**Metabolites detected by GC-MS in leaves of untreated cucumber plants**

Leaves were taken from cucumber plants (Cucumis sativus) grown without added plastic particles, as the control group of a study on exposure to polystyrene nanoplastics. The leaves were rinsed to remove soil and particles, ground in liquid nitrogen and extracted in cold methanol. The extracts were chemically derivatized and analysed by gas chromatography–mass spectrometry, which mainly captures small polar compounds such as sugars, organic acids and amino acids, along with free fatty acids.

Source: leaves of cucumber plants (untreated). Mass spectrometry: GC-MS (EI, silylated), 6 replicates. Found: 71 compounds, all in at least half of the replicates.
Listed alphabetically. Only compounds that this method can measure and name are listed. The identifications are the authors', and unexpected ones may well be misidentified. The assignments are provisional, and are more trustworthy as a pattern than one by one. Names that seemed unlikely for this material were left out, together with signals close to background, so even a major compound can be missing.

  2-Oxoglutaric acid
  3-Dehydroshikimic acid
  4-Hydroxycinnamic acid
  Adenine
  Adenosine
  Alanine
  Allantoic acid — seen in 5 of 6
  Arabinose
  Asparagine
  Aspartic acid
  Behenic acid
  Caffeic acid
  cis-Aconitic acid
  Citric acid
  Citrulline
  Erythronic acid
  Ethanolamine
  FA 18:3
  Ferulic acid
  Fructose
  Fumaric acid
  GABA
  Galactose
  Gluconic acid
  Glucose
  Glucose 6-phosphate
  Glutamic acid
  Glyceric acid
  Glycerol
  Glycerol 3-phosphate
  Glycine
  Glycolic acid
  Homoserine
  Isocitric acid
  Isoleucine
  Lactic acid
  Lignoceric acid
  Linoleic acid
  Lysine
  Malic acid
  Malonic acid
  Mannose
  Methionine
  MG 18:0
  myo-Inositol
  Myristic acid
  Nicotinamide
  Oleic acid
  Ornithine
  Palmitic acid
  Pantothenic acid
  Phenylalanine
  Pipecolic acid
  Proline
  Pyroglutamic acid
  Pyruvic acid
  Quinic acid
  Rhamnose
  Ribonic acid
  Ribose
  Serine
  Stearic acid
  Succinic acid
  Threonine
  Trigonelline
  Tryptophan
  Tyrosine
  Uracil
  Urea
  Valine
  Xylose

The list covers most of the citric acid cycle (citric, cis-aconitic, isocitric, 2-oxoglutaric, succinic, fumaric and malic acids), common sugars and sugar phosphates, and a broad set of amino acids. The shikimate and phenylpropanoid pathway is represented by 3-dehydroshikimic, quinic, 4-hydroxycinnamic, caffeic and ferulic acids, and glycolic and glyceric acids are intermediates of photorespiration. Pyroglutamic acid can partly form from glutamine or glutamate during derivatization, so it may not reflect the amount present in the leaf.